## Polar metabolites and fatty acids in GM-CSF-differentiated mouse bone marrow macrophages (negative-ion HILIC LC-MS)

Bone marrow cells from male C57BL/6J mice were cultured for seven days with GM-CSF, a growth factor that gives rise to inflammatory, M1-like macrophages. The cells were washed, freeze-dried and extracted with cold methanol. Metabolites were then profiled by untargeted hydrophilic-interaction liquid chromatography and high-resolution mass spectrometry in negative-ion mode. Identities come from accurate mass and spectral library matching.

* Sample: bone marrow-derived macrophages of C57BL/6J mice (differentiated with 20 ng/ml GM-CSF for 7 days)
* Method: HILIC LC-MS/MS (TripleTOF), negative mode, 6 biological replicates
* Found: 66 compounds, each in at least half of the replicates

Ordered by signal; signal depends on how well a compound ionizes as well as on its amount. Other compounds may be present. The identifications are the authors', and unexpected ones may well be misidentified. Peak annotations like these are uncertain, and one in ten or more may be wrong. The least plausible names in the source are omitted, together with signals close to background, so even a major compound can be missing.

* Hypoxanthine
* Palmitic acid
* Uracil
* Phenylalanine
* Taurine
* Glutathione disulfide
* Stearic acid
* FA 22:5
* Glutamic acid
* Arachidonic acid
* Citric acid
* Glycerophosphoethanolamine
* Valine
* Palmitoleic acid
* Linoleic acid
* Histidine
* PS 18:0_18:1
* Docosahexaenoic acid
* Glutamine
* Myristic acid
* Xanthine
* Pyroglutamic acid
* Tryptophan
* Methionine
* UDP-glucuronic acid
* LPE 16:0
* Thymidine
* Pantothenic acid
* Inosine
* Threonine
* Asparagine
* Malic acid
* Glutathione
* FA 20:2
* Ribose 5-phosphate
* Alanine
* Serine
* Fructose 1,6-bisphosphate
* 2-Phosphoglyceric acid
* Dihydroxyacetone phosphate
* Creatine
* N-Acetylneuraminic acid
* Cytidine
* UDP-N-acetylglucosamine
* LPC 18:0
* UDP
* CDP-ethanolamine
* Adenine
* 6-Phosphogluconic acid
* CMP
* S-Adenosylhomocysteine
* CMP-N-acetylneuraminic acid
* Phosphoenolpyruvic acid
* GMP
* Glycerol 3-phosphate
* ADP
* Methionine sulfoxide
* UMP
* Nicotinamide
* Citrulline
* 2-Hydroxyglutaric acid
* Guanosine
* 5'-Methylthioadenosine
* Uridine
* UDP-glucose
* Hypotaurine

Purines and pyrimidines (hypoxanthine, uracil) and free fatty acids such as palmitic, stearic and arachidonic acid lead the list. Amino acids, taurine and glutathione disulfide follow close behind. Negative-mode ionisation favours acids, so ranks reflect signal intensity more than how much of each compound is present. GM-CSF cultures of bone marrow are known to contain dendritic-like cells alongside macrophages.